# Calystegine B2

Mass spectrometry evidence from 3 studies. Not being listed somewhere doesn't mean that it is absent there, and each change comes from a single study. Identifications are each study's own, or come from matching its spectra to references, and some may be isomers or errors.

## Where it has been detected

• bud (Lycium barbarum) [1 study]
• leaf (Solanum tuberosum) [1 study]
• shoot (Solanum tuberosum) [1 study]